**PC 16:0_18:1**

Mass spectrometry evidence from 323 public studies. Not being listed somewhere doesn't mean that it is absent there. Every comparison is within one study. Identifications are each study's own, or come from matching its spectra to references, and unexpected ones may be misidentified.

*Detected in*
* blood serum (Homo sapiens) — 22 studies
* blood serum (Mus musculus) — 22 studies
* blood plasma (Homo sapiens) — 20 studies
* liver (Mus musculus) — 16 studies
* feces (Homo sapiens) — 10 studies
* brain (Mus musculus) — 9 studies
* feces (Mus musculus) — 8 studies
* heart (Mus musculus) — 7 studies
* hippocampus (Mus musculus) — 6 studies
* blood serum (Rattus norvegicus) — 6 studies
* blood plasma (Mus musculus) — 5 studies
* breast milk (Homo sapiens) — 4 studies
* cecal contents (Mus musculus) — 4 studies
* cultured cells (Candida albicans) — 3 studies
* blood serum (Gallus gallus) — 3 studies
* colon contents (Mus musculus) — 3 studies
* colon (Mus musculus) — 3 studies
* gastrocnemius muscle (Mus musculus) — 3 studies
* blood serum (Sus scrofa) — 3 studies
* root (Arabidopsis thaliana) — 2 studies
* blood serum (Bos taurus) — 2 studies
* head (Drosophila melanogaster) — 2 studies
* liver (Eleutheronema tetradactylum) — 2 studies
* cecal contents (Gallus gallus) — 2 studies
* HCT116 cells (Homo sapiens) — 2 studies
* HepG2 cells (Homo sapiens) — 2 studies
* MDA-MB-231 cells (Homo sapiens) — 2 studies
* saliva (Homo sapiens) — 2 studies
* lung (Mus musculus) — 2 studies
* striatum (Mus musculus) — 2 studies
* RAW264.7 cells (Mus musculus) — 2 studies
* intestinal contents (Mus musculus) — 2 studies
* skin (Mus musculus) — 2 studies
* cerebral cortex (Mus musculus) — 2 studies
* quadriceps muscle (Mus musculus) — 2 studies
* grain (Oryza sativa) — 2 studies
* blood serum (Ovis aries) — 2 studies
* cecal content (Rattus norvegicus) — 2 studies
* blood plasma (Sus scrofa) — 2 studies
* milk (Ailuropoda melanoleuca) — 1 study
* leaf (Amaranthus caudatus) — 1 study
* seed (Amaranthus caudatus) — 1 study
* leaf (Amaranthus cruentus) — 1 study
* seed (Amaranthus cruentus) — 1 study
* leaf (Amaranthus hypochondriacus) — 1 study
* seed (Amaranthus hypochondriacus) — 1 study
* forelimb (Ambystoma mexicanum) — 1 study
* skin (Anas platyrhynchos) — 1 study
* hemolymph (Apis mellifera) — 1 study
* seed (Arabidopsis thaliana) — 1 study
* shoot (Arabidopsis thaliana) — 1 study
* fruiting body (Auricularia heimuer) — 1 study
* taproot (Beta vulgaris) — 1 study
* milk (Bos taurus) — 1 study
* mammary epithelial cells (Bos taurus) — 1 study
* whole organism (Caenorhabditis elegans) — 1 study
* cultured cells (Candida glabrata) — 1 study
* lung (Canis lupus familiaris) — 1 study
* lung (Canis lupus familiaris with Toxocara canis) — 1 study
* blood plasma (Capra hircus) — 1 study
* skeletal muscle (Capra hircus) — 1 study
* rumen fluid (Capra hircus) — 1 study
* blood serum (Capra hircus) — 1 study
* uterus (Capra hircus) — 1 study
* leaf (Chimonobambusa quadrangularis) — 1 study
* CHO-K1 GS cells (Cricetulus griseus) — 1 study
* CHO-K1 cells (Cricetulus griseus) — 1 study
* CHO-S cells (Cricetulus griseus) — 1 study
* CHO DG44 cells (Cricetulus griseus) — 1 study
* CHO-DXB11 cells (Cricetulus griseus) — 1 study
* hindgut (Cyprinus carpio) — 1 study
* hindgut (Cyprinus carpio with Aeromonas hydrophila) — 1 study
* intestinal contents (Cyprinus carpio) — 1 study
* larva (Danio rerio) — 1 study
* intestine (Danio rerio) — 1 study
* kidney marrow (Danio rerio) — 1 study
* whole adult (Drosophila melanogaster) — 1 study
* whole body (Drosophila melanogaster) — 1 study
* brain (Eleutheronema tetradactylum) — 1 study
* cultured cells (Emiliania huxleyi) — 1 study
* cultured cells (Emiliania huxleyi with Emiliania huxleyi virus) — 1 study
* hepatopancreas (Eriocheir sinensis) — 1 study
* blood serum (Felis catus) — 1 study
* feces (Felis catus) — 1 study
* blood plasma (Gallus gallus) — 1 study
* blood plasma (Gallus gallus with Mycoplasma synoviae) — 1 study
* subcutaneous adipose tissue (Gallus gallus domesticus) — 1 study
* blood (Homo sapiens) — 1 study
* nasal cavity (Homo sapiens) — 1 study
* aortic valve (Homo sapiens) — 1 study
* HEK293T cells (Homo sapiens) — 1 study
* Huh7 cells (Homo sapiens) — 1 study
* iPSC-derived brain organoids (Homo sapiens) — 1 study
* colostrum (Homo sapiens) — 1 study
* A549 cells (Homo sapiens) — 1 study
* breast cancer xenograft (Homo sapiens with Mus musculus) — 1 study
* breast cancer xenograft (Homo sapiens with Mus musculus with Gallus gallus) — 1 study
* HEK293 cells (Homo sapiens) — 1 study
* diabetic foot ulcer (Homo sapiens with Staphylococcus aureus) — 1 study
* NCI-H460 cells (Homo sapiens) — 1 study
* HEC-1-B cells (Homo sapiens) — 1 study
* adipose tissue (Homo sapiens) — 1 study
* tear fluid (Homo sapiens) — 1 study
* seminal plasma (Homo sapiens) — 1 study
* N/TERT-1 cells (Homo sapiens) — 1 study
* 786-O xenograft tumor (Homo sapiens with Mus musculus) — 1 study
* glioma cells (Homo sapiens) — 1 study
* kidney (Homo sapiens) — 1 study
* vitreous humor (Homo sapiens) — 1 study
* Hep3B cells (Homo sapiens) — 1 study
* cortical organoids (Homo sapiens) — 1 study
* podocytes (Homo sapiens) — 1 study
* SH-SY5Y cells (Homo sapiens) — 1 study
* gastric cancer cell lines (Homo sapiens) — 1 study
* A2780/DDP cells (Homo sapiens) — 1 study
* breast (Homo sapiens) — 1 study
* bronchial epithelial lining fluid (Homo sapiens) — 1 study
* sputum (Homo sapiens) — 1 study
* Ramos cells (Homo sapiens) — 1 study
* urine (Homo sapiens) — 1 study
* B cells (Homo sapiens) — 1 study
* B cells (Homo sapiens with Human gammaherpesvirus 4) — 1 study
* PC-3M cells (Homo sapiens) — 1 study
* skin (Homo sapiens) — 1 study
* patient-derived xenograft tumor (Homo sapiens with Mus musculus) — 1 study
* breast tumor (Homo sapiens) — 1 study
* meconium (Homo sapiens) — 1 study
* leukocytes (Homo sapiens) — 1 study
* red blood cells (Homo sapiens) — 1 study
* gingiva (Homo sapiens) — 1 study
* meningioma (Homo sapiens) — 1 study
* MCF-7 cells (Homo sapiens) — 1 study
* glioblastoma xenograft (Homo sapiens with Mus musculus) — 1 study
* OVCAR-8 cells (Homo sapiens) — 1 study
* 786-O cells (Homo sapiens) — 1 study
* corpus callosum (Homo sapiens) — 1 study
* PANC-1 cells (Homo sapiens) — 1 study
* SW1990 cells (Homo sapiens) — 1 study
* pancreas (Homo sapiens) — 1 study
* Panc 10.05 cells (Homo sapiens) — 1 study
* breast cancer cell lines (Homo sapiens) — 1 study
* ISE6 cells (Ixodes scapularis) — 1 study
* ISE6 cells (Ixodes scapularis with Anaplasma phagocytophilum) — 1 study
* ISE6 cells (Ixodes scapularis with Borrelia burgdorferi) — 1 study
* ISE6 cells (Ixodes scapularis with Rickettsia buchneri) — 1 study
* cultured cells (Komagataella phaffii) — 1 study
* intestinal contents (Larimichthys crocea) — 1 study
* larva (Lysiphlebia japonica) — 1 study
* pupa (Lysiphlebia japonica) — 1 study
* hepatopancreas (Macrobrachium rosenbergii) — 1 study
* seed (Medicago truncatula) — 1 study
* intestinal contents (Micropterus salmoides) — 1 study
* enthesis interstitial fluid (Mus musculus) — 1 study
* EO771 cells (Mus musculus) — 1 study
* cancer-associated adipocytes (Mus musculus) — 1 study
* sperm (Mus musculus) — 1 study
* hematopoietic stem cells (Mus musculus) — 1 study
* testis (Mus musculus) — 1 study
* medial prefrontal cortex (Mus musculus) — 1 study
* BV-2 cells (Mus musculus) — 1 study
* tumor-associated macrophages (Mus musculus) — 1 study
* frontal lobe (Mus musculus) — 1 study
* skin wound (Mus musculus) — 1 study
* spleen B cells (Mus musculus) — 1 study
* MSIE cells (Mus musculus) — 1 study
* C2C12 cells (Mus musculus) — 1 study
* hepatocytes (Mus musculus) — 1 study
* milk (Mus musculus) — 1 study
* liver tumor (Mus musculus) — 1 study
* subcutaneous adipose tissue (Mus musculus) — 1 study
* gut contents (Mus musculus) — 1 study
* stomach (Mus musculus) — 1 study
* lens (Mus musculus) — 1 study
* lens fiber cells (Mus musculus) — 1 study
* epididymal white adipose tissue (Mus musculus) — 1 study
* skeletal muscle (Mus musculus) — 1 study
* visceral white adipose tissue (Mus musculus) — 1 study
* CD8-positive T cells (Mus musculus) — 1 study
* embryonic stem cells (Mus musculus) — 1 study
* prostate (Mus musculus) — 1 study
* placenta (Mus musculus) — 1 study
* fetal serum (Mus musculus) — 1 study
* kidney (Mus musculus) — 1 study
* embryonic fibroblasts (Mus musculus) — 1 study
* bone marrow-derived megakaryocytes (Mus musculus) — 1 study
* megakaryocytes (Mus musculus) — 1 study
* retina (Mus musculus) — 1 study
* colon contents (Mus musculus with Trichinella spiralis) — 1 study
* alveolar macrophages (Mus musculus) — 1 study
* leaf (Nicotiana tabacum) — 1 study
* blood plasma (Ovis aries) — 1 study
* colonic contents (Ovis aries) — 1 study
* skeletal muscle satellite cells (Ovis aries) — 1 study
* left ventricle (Papio anubis) — 1 study
* mycelium (Penicillium italicum) — 1 study
* pod (Phaseolus vulgaris) — 1 study
* cultured cells (Pseudomonas aeruginosa) — 1 study
* brain (Rattus norvegicus) — 1 study
* esophagus (Rattus norvegicus) — 1 study
* INS-1 cells (Rattus norvegicus) — 1 study
* hepatocytes (Rattus norvegicus) — 1 study
* cardiomyocytes (Rattus norvegicus) — 1 study
* CTX TNA2 cells (Rattus norvegicus) — 1 study
* cultured cells (Saccharomyces cerevisiae) — 1 study
* intestine (Seriola dumerili) — 1 study
* oocytes (Sus scrofa) — 1 study
* biceps femoris muscle (Sus scrofa) — 1 study
* backfat (Sus scrofa) — 1 study
* placenta (Sus scrofa) — 1 study
* heart (Sus scrofa) — 1 study
* liver (Sus scrofa) — 1 study
* larva (Tenebrio molitor) — 1 study
* bloodstream form (Trypanosoma brucei) — 1 study
* blubber (Tursiops truncatus) — 1 study
* leaf (Vitis vinifera) — 1 study
* berry (Vitis vinifera) — 1 study
* pasture forage (microbial community) — 1 study
* supragingival dental plaque (microbial community with Homo sapiens) — 1 study

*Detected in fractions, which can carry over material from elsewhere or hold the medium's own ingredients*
* cultured cells, culture medium (Acinetobacter lwoffii) — 1 study
* retina, photoreceptor outer segments (Danio rerio) — 1 study
* flight muscle, mitochondria (Drosophila melanogaster) — 1 study
* Huh7 cells, Golgi apparatus (Homo sapiens) — 1 study
* Ect1/E6E7 cells, culture medium (Homo sapiens) — 1 study
* Ect1/E6E7 cells, culture medium (Homo sapiens with Acinetobacter lwoffii) — 1 study
* glioblastoma stem cells, culture medium (Homo sapiens) — 1 study
* glioblastoma stem cells, culture medium (Homo sapiens with Rattus norvegicus) — 1 study
* adipocytes, culture medium (Homo sapiens) — 1 study
* brain, synaptic vesicles (Mus musculus) — 1 study
* brain, synaptic junctions (Mus musculus) — 1 study
* brain organoids, culture medium (Rattus norvegicus) — 1 study
* brain, crude synaptosomal fraction (Rattus norvegicus) — 1 study
* brain, synaptosomes (Rattus norvegicus) — 1 study
* brain, synaptic junctions (Rattus norvegicus) — 1 study
* cultured cells, culture medium (Rhizopus microsporus) — 1 study

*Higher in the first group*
* critical vs non-critical COVID-19 — citrate blood plasma from adults — 1.6× (n=18)
* constant light vs normal light, both on a Western diet — portal vein serum of mice with western diet-induced MASH — 1.8× (n=6)
* high-fat diet vs normal chow diet — serum of Sprague-Dawley rats — 1.5× (n=6)
* oxymatrine 160 mg/kg (8 weeks) vs untreated, both on high-fat diet — serum of Sprague-Dawley rats — 1.7× (n=6)
* fatal vs asymptomatic COVID-19 — serum of adult COVID-19 patients without major comorbidities — 1.7× (n=16)
* day 3 vs day 1 of megakaryocyte differentiation — megakaryocytes differentiated in culture with thrombopoietin from bone marrow cells of C57BL/6J mice — 2.1× (n=3)
* day 7 vs day 1 of megakaryocyte differentiation — megakaryocytes differentiated in culture with thrombopoietin from bone marrow cells of C57BL/6J mice — 2.1× (n=3)
* 24 h activation vs naive (0 h) — splenic CD8+ T cells from 8-week-old C57BL/6J mice, cultured in vitro — 1.9× (n=3)
* 48 h activation vs naive (0 h) — splenic CD8+ T cells from 8-week-old C57BL/6J mice, cultured in vitro — 6.6× (n=3)
* 96 h after activation vs naive (0 h) — splenic CD8+ T cells from 8-week-old C57BL/6J mice, cultured in vitro — 4.1× (n=3)
* ASN2 deletion vs wild type, both 3 h in DMEM — Candida glabrata cells incubated in DMEM — 1.8× (n=6)
* antibiotic treatment vs untreated — feces of female C57BL/6J mice — 4.1× (n=8)
* hd4 mutant vs wild type — dehusked grain of Hassawi red rice (Oryza sativa) — 1.6× (n=3)
* esca scorched leaves vs healthy vines — leaves of field-grown Vitis vinifera 'Malvasia Fina' vines — 1.6× (n=6)
* esca scorched vs chlorotic leaves — leaves of field-grown Vitis vinifera 'Malvasia Fina' vines — 1.6× (n=6)
* high-fat diet vs control diet — liver of mice — 1.7× (n=3)
* day 7 thrombopoietin culture vs freshly isolated day 0 — megakaryocytes from bone marrow of C57BL/6J mice — 2.3× (n=3)
* pupae vs 3-day-old larvae — whole bodies of the parasitoid wasp Lysiphlebia japonica dissected from cotton-melon aphids — 1.8× (n=6)
* tunicamycin (100 ng/ml) vs DMSO, wild type — roots of 14-day-old Arabidopsis thaliana seedlings grown in vitro — 1.5× (n=6)

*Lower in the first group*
* co-culture with A. lwoffii vs cells alone (18 h) — culture medium of human ECT1/E6E7 cervical epithelial cells co-cultured with Acinetobacter lwoffii vs culture medium of human ECT1/E6E7 cervical epithelial cells — 2× (n=6)
* co-culture with ECT1/E6E7 cells vs A. lwoffii alone (18 h) — culture medium of human ECT1/E6E7 cervical epithelial cells co-cultured with Acinetobacter lwoffii vs culture medium of Acinetobacter lwoffii — 1.7× (n=6)
* palmitoleic acid (5 µM, 2 days) vs DMSO — mouse EO771 breast cancer cells — 2.2× (n=3)
* 3-bromopyruvate (2 h) vs water vehicle — human Hep-G2 hepatoblastoma cells — 1.9× (n=4)
* cultivar Hopi Red Dye vs Golden Giant — leaves of 2-month-old greenhouse-grown Amaranthus cruentus plants — 2.4× (n=3)
* 30% inulin fiber diet vs regular diet — liver of young male C57BL/6J mice — 1.6× (n=5)
* 1 µM IKE vs DMSO (24 h) — human SU-DHL-6 diffuse large B cell lymphoma cells — 1.5× (n=3)
* storage at 12 °C vs 5 °C, both for 40 d — taproots of greenhouse-grown sugarbeet (Beta vulgaris) plants — 2.2× (n=6)
* storage at 12 °C vs 5 °C, both for 120 d — taproots of greenhouse-grown sugarbeet (Beta vulgaris) plants — 1.7× (n=6)